# Leu-Asn

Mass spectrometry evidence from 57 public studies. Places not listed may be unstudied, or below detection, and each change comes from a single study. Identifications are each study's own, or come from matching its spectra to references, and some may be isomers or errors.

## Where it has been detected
- feces (Mus musculus); 10 studies
- cecal contents (Mus musculus); 3 studies
- saliva (Homo sapiens); 2 studies
- liver (Mus musculus); 2 studies
- intestinal contents (Mus musculus); 2 studies
- intestinal contents (Acrossocheilus fasciatus); 1 study
- whole body (Anopheles coluzzii with Plasmodium falciparum); 1 study
- whole plant (Arabidopsis thaliana); 1 study
- fruiting body (Auricularia heimuer); 1 study
- feces (Capra hircus); 1 study
- seed (Chenopodium album); 1 study
- seed (Chenopodium formosanum); 1 study
- seed (Chenopodium quinoa); 1 study
- leaf (Chimonobambusa quadrangularis); 1 study
- pistil (Clematis); 1 study
- cecal contents (Gallus gallus); 1 study
- cecum (Gallus gallus); 1 study
- liver (Homo sapiens); 1 study
- HONE-1 cells (Homo sapiens); 1 study
- HEK293 cells (Homo sapiens); 1 study
- feces (Homo sapiens); 1 study
- podocytes (Homo sapiens); 1 study
- sperm (Mus musculus); 1 study
- colon contents (Mus musculus); 1 study
- blood serum (Mus musculus); 1 study
- colon (Mus musculus); 1 study
- intestine (Mus musculus); 1 study
- CD4+ T cells (Mus musculus); 1 study
- stomach (Mus musculus); 1 study
- NIH-3T3 cells (Mus musculus); 1 study
- longissimus dorsi muscle (Oryctolagus cuniculus); 1 study
- longissimus dorsi muscle (Ovis aries); 1 study
- feces (Ovis aries); 1 study
- gill (Penaeus vannamei); 1 study
- cecal contents (Rattus norvegicus); 1 study
- liver (Rattus norvegicus); 1 study
- feces (Rattus norvegicus); 1 study
- shoot (Secale cereale); 1 study
- intestine (Seriola dumerili); 1 study
- leaf (Solanum lycopersicum); 1 study
- cultured cells (Staphylococcus aureus); 1 study
- sausage (Sus scrofa); 1 study
- longissimus dorsi muscle (Sus scrofa); 1 study

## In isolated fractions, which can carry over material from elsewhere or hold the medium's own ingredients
- cultured cells, culture medium (Enterococcus faecium); 1 study
- cultured cells, culture medium (Rhizopus microsporus); 1 study
- cultured cells, culture medium (Saccharomyces cerevisiae); 1 study
- cultured cells, culture medium (Saccharomyces cerevisiae with Weissella confusa); 1 study
- cultured cells, culture medium (Weissella confusa); 1 study

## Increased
- storage at 20 °C for 8 days vs day 0 — preservative-free low-temperature pork sausage in natural porcine casing — 1.8-fold (n=6)
- storage at 20 °C for 10 days vs day 0 — preservative-free low-temperature pork sausage in natural porcine casing — 1.8-fold (n=6)
- storage at 20 °C for 12 days vs day 0 — preservative-free low-temperature pork sausage in natural porcine casing — 2.3-fold (n=6)

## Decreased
- intestinal Muc2 knockout vs wild type, both with cerulein-induced acute pancreatitis — cecal contents of mice — 2-fold (n=5)
- β-eudesmol (0.5x MIC, 2 h) vs DMSO vehicle — Staphylococcus aureus ATCC 13565 cells grown in tryptic soy broth to mid-exponential phase — 1.5-fold (n=3)